== TG O-52:1 ==

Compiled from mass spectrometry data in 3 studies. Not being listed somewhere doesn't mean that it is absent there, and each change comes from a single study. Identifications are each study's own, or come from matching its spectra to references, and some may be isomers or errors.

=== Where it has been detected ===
- blood plasma (Homo sapiens); 1 study
- blood serum (Homo sapiens); 1 study
- ovary (Mytilus edulis); 1 study
- testis (Mytilus edulis); 1 study

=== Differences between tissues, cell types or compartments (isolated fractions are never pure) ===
- ovary vs testis — Mytilus edulis — 7× higher (n=43)